## PE O-34:3

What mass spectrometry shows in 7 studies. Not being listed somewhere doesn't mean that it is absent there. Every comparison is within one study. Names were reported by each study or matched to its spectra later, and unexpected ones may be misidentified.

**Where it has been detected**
- blood plasma (Homo sapiens) — 2 studies
- neuroblastoma PDX-derived organoid cells (Homo sapiens) — 1 study
- esophageal squamous cell carcinoma cells (Homo sapiens) — 1 study
- blood serum (Homo sapiens) — 1 study
- inner ear (Mus musculus) — 1 study
- brown adipose tissue (Mus musculus) — 1 study